## Metabolites in cultured primary human hepatocytes under DMSO solvent control (negative ion mode)

Cryopreserved primary human hepatocytes from a single donor, whose liver had a hepatocellular adenoma, were thawed and plated on collagen. The cells were cultured for 24 h with 0.1% DMSO, which served as the solvent control in a tebufenpyrad exposure study. Cell lysates were analysed by untargeted LC-MS in negative ion mode.

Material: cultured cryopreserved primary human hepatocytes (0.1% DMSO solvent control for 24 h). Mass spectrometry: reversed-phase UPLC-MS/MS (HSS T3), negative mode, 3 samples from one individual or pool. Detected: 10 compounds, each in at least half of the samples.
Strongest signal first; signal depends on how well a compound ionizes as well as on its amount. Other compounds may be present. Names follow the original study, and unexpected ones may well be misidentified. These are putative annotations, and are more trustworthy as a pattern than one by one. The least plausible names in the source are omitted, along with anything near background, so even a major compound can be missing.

- LPE 18:0
- LPE 18:2 (tentative)
- Glucose
- Palmitic acid
- 3-Hydroxydecanoic acid
- Arabitol
- Ribonic acid
- 2-Hydroxypalmitic acid
- EPA
- Glutamine

The list is dominated by lysophosphatidylethanolamines and fatty acids, together with glucose, glutamine, the sugar alcohol arabitol and the sugar acid ribonic acid. The three replicates are wells from one donor, so donor-specific features cannot be separated from general hepatocyte biology.